PC 35:2

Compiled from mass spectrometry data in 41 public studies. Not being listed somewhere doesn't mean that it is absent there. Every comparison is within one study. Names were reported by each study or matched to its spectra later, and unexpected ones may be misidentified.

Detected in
blood plasma (Homo sapiens) — 8 studies
blood serum (Homo sapiens) — 5 studies
liver (Mus musculus) — 4 studies
heart (Mus musculus) — 2 studies
blood serum (Mus musculus) — 2 studies
wing (Bombyx mori) — 1 study
blood serum (Bos taurus) — 1 study
young adult (Caenorhabditis elegans) — 1 study
whole organism (Caenorhabditis elegans) — 1 study
whole adult fly (Drosophila melanogaster) — 1 study
peripheral blood mononuclear cells (Homo sapiens) — 1 study
skeletal muscle (Homo sapiens) — 1 study
neuroblastoma PDX-derived organoid cells (Homo sapiens) — 1 study
urine (Homo sapiens) — 1 study
breast milk (Homo sapiens) — 1 study
blood plasma (Homo sapiens with Plasmodium falciparum) — 1 study
esophageal squamous cell carcinoma cells (Homo sapiens) — 1 study
monocyte-derived macrophages (Homo sapiens with Mycobacterium tuberculosis) — 1 study
gastrocnemius muscle (Mus musculus) — 1 study
BV-2 cells (Mus musculus) — 1 study
blood plasma (Mus musculus) — 1 study
hepatocytes (Mus musculus) — 1 study
brown adipose tissue (Mus musculus) — 1 study
ovary (Mytilus edulis) — 1 study
testis (Mytilus edulis) — 1 study
liver (Rattus norvegicus) — 1 study

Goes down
doxycycline-induced STAT3 knockdown vs uninduced [human MDA-MB-231 breast cancer cells carrying a doxycycline-inducible STAT3 shRNA]: 1.7× (n=3)